**Short- and medium-chain fatty acids in feces of control BALB/c mice**

Feces were collected from female BALB/c mice that received PBS by gavage instead of beta-lactoglobulin and cholera toxin. These animals served as non-allergic controls in a cow's milk allergy model. Eleven targeted fatty acids were quantified by GC-MS against reference standards. Short-chain fatty acids in the gut are made mainly by bacterial fermentation of dietary fibre and protein.

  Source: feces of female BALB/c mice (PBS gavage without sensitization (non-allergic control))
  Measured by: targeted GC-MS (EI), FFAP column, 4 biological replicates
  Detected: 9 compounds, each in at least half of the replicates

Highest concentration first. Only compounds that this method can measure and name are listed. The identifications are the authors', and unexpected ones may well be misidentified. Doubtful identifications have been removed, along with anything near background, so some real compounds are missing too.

  Butyric acid
  Valeric acid
  Isobutyric acid
  Isovaleric acid
  Nonanoic acid
  Caproic acid
  Caprylic acid
  Capric acid
  Heptanoic acid

Butyric acid leads the list, followed by valeric acid and the branched-chain acids isobutyric and isovaleric, which come mostly from bacterial fermentation of the amino acids valine and leucine.